## LL-2,6-Diaminopimelic acid

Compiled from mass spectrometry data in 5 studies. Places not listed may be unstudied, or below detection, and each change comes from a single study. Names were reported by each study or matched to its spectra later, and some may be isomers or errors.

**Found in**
- feces (Homo sapiens); 1 study
- cultured cells (Nostoc sp.); 1 study
- cultured cells (Staphylococcus aureus); 1 study
- cultured cells (Streptomyces virginiae); 1 study
- forest soil (microbial community); 1 study